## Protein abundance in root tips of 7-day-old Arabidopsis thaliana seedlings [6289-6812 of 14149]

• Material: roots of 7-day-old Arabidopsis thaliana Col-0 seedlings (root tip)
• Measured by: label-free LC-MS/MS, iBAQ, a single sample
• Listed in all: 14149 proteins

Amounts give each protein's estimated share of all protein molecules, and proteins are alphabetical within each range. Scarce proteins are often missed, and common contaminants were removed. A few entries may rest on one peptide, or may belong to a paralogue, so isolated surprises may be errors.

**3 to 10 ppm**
gene,protein
ABCB24,"ABC transporter B family member 24, mitochondrial"
ABCC3,ABC transporter C family member 3
ABCC5,ABC transporter C family member 5
ABCC8,ABC transporter C family member 8
ABCG29,ABC transporter G family member 29
ABCI19,ABC transporter I family member 19
ACT8,Actin-8
AFB3,Protein AUXIN SIGNALING F-BOX 3
AGO2,Protein argonaute 2
AHA7,"ATPase 7, plasma membrane-type"
AHB1,Anaerobic nitrite reductase AHB1
AHL14,AT-hook motif nuclear-localized protein 14
AHL15,AT-hook motif nuclear-localized protein 15
AIPP3,ASI1-immunoprecipitated protein 3
ALAAT2,"Alanine aminotransferase 2, mitochondrial"
ALB4,"ALBINO3-like protein 1, chloroplastic"
ALF4,Aberrant root formation protein 4
AMC9,Metacaspase-9
ANT1,Amino acid transporter ANT1
APL3,"Glucose-1-phosphate adenylyltransferase large subunit 3, chloroplastic"
APR2,"5'-adenylylsulfate reductase 2, chloroplastic"
ARAC2,Rac-like GTP-binding protein ARAC2
ARD4,Acireductone dioxygenase 4
ARF19,Auxin response factor 19
ARI5,Probable E3 ubiquitin-protein ligase ARI5
ARP5,Actin-related protein 5
ARP6,Actin-related protein 6
ARPC1A,Actin-related protein 2/3 complex subunit 1A
ASG2,Protein ALTERED SEED GERMINATION 2
ASK18,SKP1-like protein 18
ASK21,SKP1-like protein 21
ASK8,Shaggy-related protein kinase theta
At1g02150,Pentatricopeptide repeat-containing protein At1g02150
At1g03370,C2 and GRAM domain-containing protein At1g03370
At1g05960,ARM repeat superfamily protein
At1g06060,LisH and RanBPM domains containing protein
At1g06500,AT1G06500 protein
At1g06690,"Uncharacterized oxidoreductase At1g06690, chloroplastic"
At1g08125,S-adenosyl-L-methionine-dependent methyltransferases superfamily protein
At1g09390,GDSL esterase/lipase At1g09390
At1g10350,J domain-containing protein
At1g11090,(thale cress) hypothetical protein
At1g12830,F13K23.8 protein
At1g13360,Uncharacterized protein
At1g14120,2-oxoglutarate-dependent dioxygenase DAO
At1g14310,F14L17.7 protein
At1g14390,Probable LRR receptor-like serine/threonine-protein kinase At1g14390
At1g14910,Putative clathrin assembly protein At1g14910
At1g15370,Coatomer subunit zeta
At1g16270,Putative Ser/Thr protein kinase
AT1G17100,
At1g22910,RNA-binding (RRM/RBD/RNP motifs) family protein
At1g24300,GYF domain-containing protein
At1g27000,At1g27000/T7N9_6
At1g27020,2-oxoadipate dioxygenase/decarboxylase
At1g29380,Carbohydrate-binding X8 domain superfamily protein
At1g30540,N-acetyl-D-glucosamine kinase
At1g30680,"Twinkle homolog protein, chloroplastic/mitochondrial"
At1g33170,Probable methyltransferase PMT18
At1g33610,Uncharacterized protein
At1g35190,Fe2OG dioxygenase domain-containing protein
At1g48210,Protein kinase superfamily protein
AT1G48550,
At1g49740,(thale cress) hypothetical protein
At1g50575,(thale cress) hypothetical protein
At1g53430,Probable LRR receptor-like serine/threonine-protein kinase At1g53430
At1g54770,Fcf2 pre-rRNA processing protein
At1g55360,Uncharacterized protein At1g55360
At1g56290,CwfJ-like family protein
At1g59520,(thale cress) hypothetical protein
At1g63110,AT1G63110 protein
At1g64385,At1g64385
At1g65280,DNAJ heat shock N-terminal domain-containing protein
At1g65560,Zinc-binding dehydrogenase family protein
At1g67325,RanBP2-type zinc finger protein At1g67325
At1g67870,Glycine-rich protein
At1g68220,Aerobic coproporphyrinogen-III oxidase (DUF1218)
At1g69526,S-adenosyl-L-methionine-dependent methyltransferases superfamily protein
At1g70280,NHL domain-containing protein
At1g71850,F14O23.23 protein
At1g72410,COP1-interacting protein-like protein
At1g74530,At1g74530
At1g75130,Putative cytochrome P450
At1g76470,NAD(P)-binding Rossmann-fold superfamily protein
At1g76760,"Thioredoxin Y1, chloroplastic"
AT1G78880,
At1g80030,AT1G80030 protein
At1g80170,Probable polygalacturonase At1g80170
At2g03200,Putative chloroplast nucleoid DNA binding protein
At2g03350,At2g03350
At2g04865,Protein MAIN-LIKE 2
At2g04940,Phospholipid scramblase
At2g15320,Leucine-rich repeat (LRR) family protein
AT2G17930,
At2g18520,"Pentatricopeptide repeat-containing protein At2g18520, mitochondrial"
At2g19400,non-specific serine/threonine protein kinase
At2g20050/At2g20040,Protein phosphatase 2C and cyclic nucleotide-binding/kinase domain-containing protein
At2g29210,Putative proline-rich protein
At2g32500,At2g32500
At2g33435,(thale cress) hypothetical protein
At2g34750,RNA polymerase I specific transcription initiation factor RRN3 protein
At2g35330,Uncharacterized protein At2g35330
At2g35450,Uncharacterized protein At2g35450
At2g35800,EF-hand domain-containing protein
At2g37160,Uncharacterized protein At2g37160
At2g39410,Serine aminopeptidase S33 domain-containing protein
At2g39725,(thale cress) hypothetical protein
At2g39805,Protein YIP
At2g41970,Probable protein kinase At2g41970
At2g43945,Cysteine sulfinate desulfinase/cysteine desulfurase and related enzymes
At2g44760,Dihydroorotate dehydrogenase (DUF3598)
At2g46560,Uncharacterized protein At2g46560
At2g47020,"Peptide chain release factor 1, mitochondrial"
At2g48090,Uncharacterized protein
At3g01323,ECA1-like gametogenesis related family protein
At3g02490,"Pentatricopeptide repeat-containing protein At3g02490, mitochondrial"
At3g03010,peptidyl-tRNA hydrolase
At3g03305,Putative metallophosphoesterase At3g03305
At3g04560,F7O18.3 protein
At3g05165,Sugar transporter ERD6-like 11
AT3G05990,
At3g09100,mRNA guanylyltransferase
At3g09850,G-patch domain-containing protein
At3g11560,Uncharacterized protein At3g11560
At3g11620,Alpha/beta-Hydrolases superfamily protein
At3g13224,Uncharacterized protein At3g13224
At3g13440,Methyltransferase small domain-containing protein
At3g13800,At3g13800
At3g17340,ARM repeat superfamily protein
At3g17365,S-adenosyl-L-methionine-dependent methyltransferases superfamily protein
At3g19370,(thale cress) hypothetical protein
At3g19990,Uncharacterized protein At3g19990
At3g20240,Probable mitochondrial adenine nucleotide transporter BTL1
At3g21300,Uncharacterized protein At3g21300
At3g23310,non-specific serine/threonine protein kinase
At3g24315,Sec20 C-terminal domain-containing protein
At3g25680,SLH domain protein
At3g27340,Myb domain protein
At3g27700,Zinc finger CCCH domain-containing protein 41
At3g28670,At3g28670
At3g30280,Acetyl-CoA:benzylalcohol acetyltranferase-like protein
At3g32930,"6,7-dimethyl-8-ribityllumazine synthase"
At3g45630,Uncharacterized protein
At3g47610,(thale cress) hypothetical protein
At3g52570,AT3g52570/F22O6_50
At3g55960,(thale cress) hypothetical protein
AT3G59870,
At3g62110,AT3g62110
At3g62920,(thale cress) hypothetical protein
At4g00231,MEE50
At4g00755,F-box protein At4g00755
At4g01390,Uncharacterized protein AT4g01390
At4g01650,Polyketide cyclase / dehydrase and lipid transport protein
At4g01860,At4g01860
At4g01990,"Pentatricopeptide repeat-containing protein At4g01990, mitochondrial"
At4g02360,T14P8.17
At4g02820,"Pentatricopeptide repeat-containing protein At4g02820, mitochondrial"
At4g08230,Glycine-rich protein
At4g08280,Glutaredoxin-like protein
At4g13400,Uncharacterized protein AT4g13400
At4g14600,Bet1-like protein At4g14600
At4g15790,Uncharacterized protein
At4g15930,Dynein light chain
At4g15955,Alpha/beta-Hydrolases superfamily protein
At4g16563,Probable aspartyl protease At4g16563
At4g16580,Probable protein phosphatase 2C 55
AT4G17010,
At4g17610,tRNA (guanosine(18)-2'-O)-methyltransferase TARBP1
At4g17790,Uncharacterized protein At4g17790
At4g19185,WAT1-related protein At4g19185
At4g20040,AT4g20040/F18F4_140
AT4G20760,
At4g22110,Alcohol dehydrogenase-like 5
At4g25070,Caldesmon-like protein
At4g26190,Uncharacterized protein At4g26190
At4g27720,Molybdate-anion transporter
At4g28100,Uncharacterized GPI-anchored protein At4g28100
At4g29590,S-adenosyl-L-methionine-dependent methyltransferases superfamily protein
At4g30490,AFG1-like ATPase family protein
At4g31010,"CRS2-associated factor 1, mitochondrial"
At4g31470,(thale cress) hypothetical protein
At4g31860,Probable protein phosphatase 2C 60
At4g32960,BRISC and BRCA1-A complex member 1
At4g33080,non-specific serine/threonine protein kinase
At4g33945,Armadillo repeat-containing protein 6
At4g36390,CDK5RAP1-like protein
At4g37090,Uncharacterized protein
At4g40050,"Signal transducer, putative (DUF3550/UPF0682)"
At5g02130,Tetratricopeptide repeat (TPR)-like superfamily protein
At5g03700,PAN domain-containing protein At5g03700
At5g05960,AT5G05960 protein
At5g09380,(thale cress) hypothetical protein
At5g09960,(thale cress) hypothetical protein
AT5G10700,
At5g11000,DUF868 family protein
At5g11010,Polynucleotide 5'-hydroxyl-kinase NOL9
At5g11580,Regulator of chromosome condensation (RCC1) family protein
At5g11700,Uncharacterized protein At5g11700
At5g11910,Alpha/beta-Hydrolases superfamily protein
At5g12850,Zinc finger CCCH domain-containing protein 56
At5g15880,At5g15880
At5g16960,Quinone oxidoreductase-like protein
At5g17010,D-xylose-proton symporter-like 2
At5g18630,Alpha/beta-Hydrolases superfamily protein
At5g28460,Pentatricopeptide repeat-containing protein At5g28460
At5g37990,Probable S-adenosylmethionine-dependent methyltransferase At5g37990
At5g39970,Glucose/Sorbosone dehydrogenase domain-containing protein
At5g41330,BTB/POZ domain-containing protein At5g41330
AT5G42830,
At5g44450,Alpha N-terminal protein methyltransferase 1
At5g44730,(thale cress) hypothetical protein
At5g45020,AT5g45020/K21C13_21
At5g45170,Haloacid dehalogenase-like hydrolase (HAD) superfamily protein
At5g47310,(thale cress) hypothetical protein
At5g47840,"Adenylate kinase 2, chloroplastic"
At5g48370,HotDog ACOT-type domain-containing protein
At5g48840,Pantoate--beta-alanine ligase
At5g50100,"Uncharacterized protein At5g50100, chloroplastic"
At5g51130,Probable RNA methyltransferase At5g51130
AT5G51260,
At5g52882,AT5G52882 protein
At5g57480,AAA-ATPase At5g57480
At5g58200,Phosphoesterase
AT5G58210,
At5g59530,1-aminocyclopropane-1-carboxylate oxidase homolog 11
At5g59680,Probable LRR receptor-like serine/threonine-protein kinase At5g59680
At5g60170,RNA binding (RRM/RBD/RNP motifs) family protein
At5g60840,Uncharacterized protein
At5g61310,Probable cytochrome c oxidase subunit 5C-3
At5g61910,DCD (Development and Cell Death) domain protein
AT5G62030,
At5g62865,(thale cress) hypothetical protein
At5g65650,Uncharacterized protein
At5g66910,Probable disease resistance protein At5g66910
At5g67540,(thale cress) hypothetical protein
ATG18B,Autophagy-related protein 18b
ATG4A,Cysteine protease ATG4a
ATG6,Beclin-1-like protein
ATG8D,Autophagy-related protein 8d
ATG8H,Autophagy-related protein 8h
ATHB-16,Homeobox-leucine zipper protein ATHB-16
ATHX,"Thioredoxin X, chloroplastic"
ATI1,ATG8-interacting protein 1
ATJ1,"Chaperone protein dnaJ 1, mitochondrial"
ATP6-2,ATP synthase subunit a-2
AUG2,AUGMIN subunit 2
AUG3,AUGMIN subunit 3
AVT6A,Amino acid transporter AVT6A
BAM9,Inactive beta-amylase 9
BCA6,"Beta carbonic anhydrase 6, mitochondrial"
BGLU31,Beta-glucosidase 31
BOR3,Probable boron transporter 3
BRI1,Protein BRASSINOSTEROID INSENSITIVE 1
CaMKMT,Calmodulin-lysine N-methyltransferase
CAMTA6,Calmodulin-binding transcription activator 6
CCC1,Cation-chloride cotransporter 1
CESA2,Cellulose synthase A catalytic subunit 2 [UDP-forming]
CID5,Polyadenylate-binding protein-interacting protein 5
CKL8,Casein kinase 1-like protein 8
CLPF,"Clp protease adapter protein ClpF, chloroplastic"
CML21,Probable calcium-binding protein CML21
CML35,Probable calcium-binding protein CML35
CNX2,"GTP 3',8-cyclase, mitochondrial"
COX19-2,
CP2,2-oxoglutarate and iron-dependent oxygenase domain-containing protein CP2
CPK29,Calcium-dependent protein kinase 29
CPK31,Calcium-dependent protein kinase 31
CPK8,Calcium-dependent protein kinase 8
CPL2,RNA polymerase II C-terminal domain phosphatase-like 2
CPL3,RNA polymerase II C-terminal domain phosphatase-like 3
CPSF30,30-kDa cleavage and polyadenylation specificity factor 30
CRK19,Cysteine-rich receptor-like protein kinase 19
CRTISO,"Prolycopene isomerase, chloroplastic"
CRWN2,Protein CROWDED NUCLEI 2
CTL2,Chitinase-like protein 2
CYCH1-1,Cyclin-H1-1
CYCL1-1,Cyclin-L1-1
CYP710A1,Cytochrome P450 710A1
CYP72A13,Cytochrome P450 72A13
CYP84A1,Cytochrome P450 84A1
CYP95,Peptidyl-prolyl cis-trans isomerase CYP95
CYTC-2,Cytochrome c-2
DEK1,DEK domain-containing chromatin-associated protein 1
DET2,Steroid 5-alpha-reductase DET2
DGAT1,Diacylglycerol O-acyltransferase 1
DRP1B,Phragmoplastin DRP1B
DTX35,Protein DETOXIFICATION 35
DTX47,"Protein DETOXIFICATION 47, chloroplastic"
DXS,"1-deoxy-D-xylulose-5-phosphate synthase, chloroplastic"
EB1A,Microtubule-associated protein RP/EB family member 1A
EER5,Enhanced ethylene response protein 5
EMB260,
EML3,Protein EMSY-LIKE 3
ESK1,Xylan O-acetyltransferase 1
ESP4,
EXLB1,Expansin-like B1
FAD7,"sn-2 acyl-lipid omega-3 desaturase (ferredoxin), chloroplastic"
FAR3,Fatty acyl-CoA reductase 3
FBP1,Folate-binding protein 1
FGT1,Protein FORGETTER 1
FHY3,Protein FAR-RED ELONGATED HYPOCOTYL 3
FIPS5,FIP1[V]-like protein
FKBP43,Peptidyl-prolyl cis-trans isomerase FKBP43
FSD2,"Superoxide dismutase [Fe] 2, chloroplastic"
FTSH5,"ATP-dependent zinc metalloprotease FTSH 5, chloroplastic"
FTSHI1,"Probable inactive ATP-dependent zinc metalloprotease FTSHI 1, chloroplastic"
FTSHI4,"Probable inactive ATP-dependent zinc metalloprotease FTSHI 4, chloroplastic"
GATA25,GATA transcription factor 25
GAUT3,Probable galacturonosyltransferase 3
GAUT6,Probable galacturonosyltransferase 6
GCP2,Gamma-tubulin complex component 2
GCS2,Alpha-glucosidase 2
GH3.15,Indole-3-acetic acid-amido synthetase GH3.15
GIR1,Protein GL2-INTERACTING REPRESSOR 1
GPAT9,Glycerol-3-phosphate acyltransferase 9
GRIK2,Serine/threonine-protein kinase GRIK2
GSTT3,Glutathione S-transferase T3
GSTU16,Glutathione S-transferase U16
GSTU6,Glutathione S-transferase U6
GXM2,Glucuronoxylan 4-O-methyltransferase 2
HEXO2,Beta-hexosaminidase 2
HHO2,Transcription factor HHO2
HMA1,"Probable cadmium/zinc-transporting ATPase HMA1, chloroplastic"
HVA22K,HVA22-like protein k
ICR3,Interactor of constitutive active ROPs 3
ILP1,Transcriptional repressor ILP1
IMPL1,"Phosphatase IMPL1, chloroplastic"
INDH,"Iron-sulfur protein required for NADH dehydrogenase, mitochondrial"
ING2,PHD finger protein ING2
INVA,"Alkaline/neutral invertase A, mitochondrial"
IQD30,Protein IQ-DOMAIN 30
IQM3,IQ domain-containing protein IQM3
IRX9H,"Probable beta-1,4-xylosyltransferase IRX9H"
JJJ1,DNAJ protein JJJ1 homolog
JMJ21,Lysine-specific demethylase JMJ21
KAPP,Protein phosphatase 2C 70
KIN17,KIN17-like protein
KINUA,Kinesin-like protein KIN-UA
KOC1,Protein KINASE OF THE OUTER CHLOROPLAST MEMBRANE 1
KTN80.4,Katanin p80 WD40 repeat-containing subunit B1 homolog KTN80.4
KUA1,Transcription factor KUA1
LAF3,Protein LONG AFTER FAR-RED 3
LCAT4,Lecithin-cholesterol acyltransferase-like 4
LDL1,Lysine-specific histone demethylase 1 homolog 1
LECRK55,L-type lectin-domain containing receptor kinase V.5
LLG1,GPI-anchored protein LLG1
LOX5,Linoleate 9S-lipoxygenase 5
LPCAT2,Lysophospholipid acyltransferase 2
LPEAT2,Lysophospholipid acyltransferase LPEAT2
LPP3,"Putative lipid phosphate phosphatase 3, chloroplastic"
LSM1B,Sm-like protein LSM1B
LTPG17,Non-specific lipid transfer protein GPI-anchored 17
LUX,Transcription factor LUX
M3KE1,MAP3K epsilon protein kinase 1
MAP2A,Methionine aminopeptidase 2A
MAP70.2,Microtubule-associated protein 70-2
MAPR4,Membrane-associated progesterone-binding protein 4
MCTP6,Multiple C2 domain and transmembrane region protein 6
MCTP9,Multiple C2 domain and transmembrane region protein 9
MED20A,Mediator of RNA polymerase II transcription subunit 20a
MED27,Mediator of RNA polymerase II transcription subunit 27
MED32,Mediator of RNA polymerase II transcription subunit 32
MES3,Methylesterase 3
MES7,Methylesterase 7
MES9,Methylesterase 9
MIND1,"Septum site-determining protein minD homolog, chloroplastic"
MLO1,MLO-like protein 1
MLO2,MLO-like protein 2
MOT2,Molybdate transporter 2
MPK9,Mitogen-activated protein kinase 9
MRE11,Double-strand break repair protein MRE11
MRH6,
MSRB1,"Peptide methionine sulfoxide reductase B1, chloroplastic"
MTP11,Metal tolerance protein 11
MYB3R3,Transcription factor MYB3R-3
NADK3,NADH kinase
NAS4,Probable nicotianamine synthase 4
NAT2,Nucleobase-ascorbate transporter 2
NEAP4,Putative nuclear envelope-associated protein 4
NEK5,Serine/threonine-protein kinase Nek5
NHL6,NDR1/HIN1-like protein 6
NIP1-2,Aquaporin NIP1-2
NOI4,Protein NOI4
NPF2.9,Protein NRT1/ PTR FAMILY 2.9
NPF8.1,Protein NRT1/ PTR FAMILY 8.1
NPSN11,Novel plant SNARE 11
NRPC2,DNA-directed RNA polymerase III subunit 2
NRPE5A,DNA-directed RNA polymerase V subunit 5A
NUDT2,Nudix hydrolase 2
NUDT23,"Nudix hydrolase 23, chloroplastic"
OFUT31,O-fucosyltransferase 31
OFUT36,O-fucosyltransferase 36
ORTH1,E3 ubiquitin-protein ligase ORTHRUS 1
OSB3,"Protein OSB3, chloroplastic/mitochondrial"
OVA4,"Tryptophan--tRNA ligase, chloroplastic/mitochondrial"
P2,NADP-dependent alkenal double bond reductase P2
PANK1,Pantothenate kinase 1
PAO2,Polyamine oxidase 2
PAO3,Polyamine oxidase 3
PAP18,Purple acid phosphatase 18
PBL11,Probable serine/threonine-protein kinase PBL11
PCO3,Plant cysteine oxidase 3
PCO5,Plant cysteine oxidase 5
PDP2,PWWP domain-containing protein 2
PEP4,Elicitor peptide 4
PER11,Peroxidase 11
PER17,Peroxidase 17
PER38,Peroxidase 38
PER5,Peroxidase 5
PEX11D,Peroxisomal membrane protein 11D
PEX19-2,Peroxisome biogenesis protein 19-2
PGR,Protein PGR
PHOT1,Phototropin-1
PILS3,Protein PIN-LIKES 3
PLMT,Phosphatidyl-N-methylethanolamine N-methyltransferase
PME59,Probable pectinesterase/pectinesterase inhibitor 59
PMEI9,Pectinesterase inhibitor 9
PMIR1,Protein PLASTID MOVEMENT IMPAIRED 1-RELATED 1
POLA3,
POLK,DNA polymerase kappa
PP2C42,Probable protein phosphatase 2C 42
PPRD2,Polyprenal reductase 2
PRA1A1,PRA1 family protein A1
PRA1A2,PRA1 family protein A2
PRA1E,PRA1 family protein E
PRA1F2,PRA1 family protein F2
PRMT6,Probable protein arginine N-methyltransferase 6
PROT2,Proline transporter 2
PTI13,PTI1-like tyrosine-protein kinase 3
PUB11,U-box domain-containing protein 11
PUB39,U-box domain-containing protein 39
PYRR,"Riboflavin biosynthesis protein PYRR, chloroplastic"
RABA5D,Ras-related protein RABA5d
RBL,Protein RBL
RBL18,Rhomboid-like protein 18
RBR1,Retinoblastoma-related protein 1
RDM1,Protein RDM1
RDM4,RNA-directed DNA methylation 4
REC3,Protein REDUCED CHLOROPLAST COVERAGE 3
RER1,"Protein RETICULATA-RELATED 1, chloroplastic"
RH34,DEAD-box ATP-dependent RNA helicase 34
RICE2,Protein RISC-INTERACTING CLEARING 3'-5' EXORIBONUCLEASE 2
ROPGAP7,Rho GTPase-activating protein 7
RPL10,Large ribosomal subunit protein uL10c
RPL27,Large ribosomal subunit protein bL27c
RPS19B,Small ribosomal subunit protein eS19y
RST1,Protein RST1
SAC1,Phosphatidylinositol-3-phosphatase SAC1
SAMC1,"S-adenosylmethionine carrier 1, chloroplastic/mitochondrial"
SBT1.5,Subtilisin-like protease SBT1.5
SBT2.1,Subtilisin-like protease SBT2.1
SBT2.5,Subtilisin-like protease SBT2.5
SCPL42,Serine carboxypeptidase-like 42
SCPL46,Serine carboxypeptidase-like 46
SCPL50,Serine carboxypeptidase-like 50
SFH3,Phosphatidylinositol/phosphatidylcholine transfer protein SFH3
SHM7,Serine hydroxymethyltransferase 7
SIZ1,E3 SUMO-protein ligase SIZ1
SKI2,DExH-box ATP-dependent RNA helicase DExH11
SKIP16,F-box protein SKIP16
SMO1-1,Methylsterol monooxygenase 1-1
SOBER1,Carboxylesterase SOBER1
SPY,Probable UDP-N-acetylglucosamine--peptide N-acetylglucosaminyltransferase SPINDLY
SQE3,Squalene epoxidase 3
SRFR1,Suppressor of RPS4-RLD 1
SRK2I,Serine/threonine-protein kinase SRK2I
STE1,Delta(7)-sterol-C5(6)-desaturase 1
STL1,Probable glycosyltransferase STELLO1
STP4,Sugar transport protein 4
SUA,SUPPRESSOR OF ABI3-5
SUS6,Sucrose synthase 6
SUVH3,"Histone-lysine N-methyltransferase, H3 lysine-9 specific SUVH3"
SWC6,SWR1 complex subunit 6
SWEET17,Bidirectional sugar transporter SWEET17
SYNC2,"Asparagine--tRNA ligase, cytoplasmic 2"
SYP81,Syntaxin-81
TAA1,L-tryptophan--pyruvate aminotransferase 1
TAF15,Transcription initiation factor TFIID subunit 15
TAF4B,Transcription initiation factor TFIID subunit 4b
TAF5,Transcription initiation factor TFIID subunit 5
TAF6,Transcription initiation factor TFIID subunit 6
TBL18,Protein trichome birefringence-like 18
TBL24,Protein trichome birefringence-like 24
TGA1,Transcription factor TGA1
TGD1,"Protein TRIGALACTOSYLDIACYLGLYCEROL 1, chloroplastic"
TGD3,"Protein TRIGALACTOSYLDIACYLGLYCEROL 3, chloroplastic"
TGD4,"Protein TRIGALACTOSYLDIACYLGLYCEROL 4, chloroplastic"
THE1,Receptor-like protein kinase THESEUS 1
THIM,Hydroxyethylthiazole kinase
TIM17-3,Mitochondrial import inner membrane translocase subunit TIM17-3
TKPR1,Tetraketide alpha-pyrone reductase 1
TOC120,"Translocase of chloroplast 120, chloroplastic"
TOM2AH2,Tetraspanin-18
TOPP4,Serine/threonine-protein phosphatase PP1 isozyme 4
TRX1,Thioredoxin H1
TYRAAT1,"Arogenate dehydrogenase 1, chloroplastic"
UBC20,Ubiquitin-conjugating enzyme E2 20
UBP23,Ubiquitin carboxyl-terminal hydrolase 23
UBP26,Ubiquitin carboxyl-terminal hydrolase 26
UGT76C2,UDP-glycosyltransferase 76C2
UGT76E4,UDP-glycosyltransferase 76E4
UGT80B1,Sterol 3-beta-glucosyltransferase UGT80B1
UGT84A3,UDP-glycosyltransferase 84A3
UGT89A2,UDP-glycosyltransferase 89A2
UMK1,Probable UMP-CMP kinase 1
UPL6,E3 ubiquitin-protein ligase UPL6
VAMP724,Vesicle-associated membrane protein 724
VIPP1,"Membrane-associated protein VIPP1, chloroplastic"
VIR,Protein virilizer homolog
VPS25,Vacuolar protein sorting-associated protein 25
VPS35B,Vacuolar protein sorting-associated protein 35B
VTI12,Vesicle transport v-SNARE 12
WAP,WPP domain-associated protein
WNK1,Serine/threonine-protein kinase WNK1
WNK4,Probable serine/threonine-protein kinase WNK4
WPP1,WPP domain-containing protein 1
WRKY1,WRKY transcription factor 1
WRKY4,Probable WRKY transcription factor 4
WSD7,Wax ester synthase/diacylglycerol acyltransferase 7
XPB2,General transcription and DNA repair factor IIH helicase/translocase subunit XPB2
XYN1,"Endo-1,4-beta-xylanase 1"
YAK1,Dual specificity protein kinase YAK1 homolog
YLMG1-1,"YlmG homolog protein 1-1, chloroplastic"
YY1,Zinc finger transcription factor YY1